# Leaf metabolites of two wild soybean (Glycine soja) ecotypes under low potassium stress

Seedlings of the barren-tolerant wild soybean ecotype GS2 and the comparison ecotype GS1 were grown for two weeks under low potassium stress. Their leaves were profiled by GC-MS after methoximation and silylation. Potassium deficiency often leads to the build-up of free amino acids in leaves of sensitive plants, so comparing the genotypes under stress helps point to tolerance-related metabolism.

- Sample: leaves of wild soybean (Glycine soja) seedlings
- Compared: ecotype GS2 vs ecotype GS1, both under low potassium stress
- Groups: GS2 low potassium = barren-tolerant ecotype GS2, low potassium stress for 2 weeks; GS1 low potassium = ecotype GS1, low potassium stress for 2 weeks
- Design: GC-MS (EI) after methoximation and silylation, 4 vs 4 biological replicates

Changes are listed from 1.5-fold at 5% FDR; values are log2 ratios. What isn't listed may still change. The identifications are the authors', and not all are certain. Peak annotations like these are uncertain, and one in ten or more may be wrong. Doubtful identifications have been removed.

Of 67 compounds compared, 5 were higher and 14 lower in “GS2 low potassium” than in “GS1 low potassium”.

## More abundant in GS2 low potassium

| compound | log2 fold change | consistent replicates |
| --- | --- | --- |
| Phytol | +1.7 | 4/4 |
| Allantoic acid | +1.3 | 4/4 |
| beta-Alanine | +1.1 | 4/4 |
| Citric acid | +0.8 | 4/4 |
| Salicylic acid | +0.7 | 4/4 |

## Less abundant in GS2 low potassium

| name | log2 fold change | consistent replicates |
| --- | --- | --- |
| Asparagine | -4.1 | 4/4 |
| Phenylalanine | -2.7 | 4/4 |
| Proline | -1.9 | 4/4 |
| Glutamic acid | -1.7 | 4/4 |
| Aspartic acid | -1.4 | 4/4 |
| Isoleucine | -1.4 | 4/4 |
| Leucine | -1.2 | 3/3 |
| Malic acid | -1.2 | 4/4 |
| Valine | -1.2 | 4/4 |
| Glucose 6-phosphate | -1.1 | 4/4 |
| Pyroglutamic acid | -0.9 | 4/4 |
| Shikimic acid | -0.8 | 4/4 |
| 2-Oxoglutaric acid | -0.8 | 4/4 |
| Fumaric acid | -0.8 | 4/4 |

Many free amino acids are lower in GS2 than in GS1 under stress, most strongly asparagine, followed by phenylalanine, proline, glutamic acid, aspartic acid and the branched-chain amino acids. Citric acid, salicylic acid, allantoic acid and beta-alanine are higher in GS2. Part of this contrast is already present between the ecotypes under normal potassium, so it reflects genotype as well as the stress response.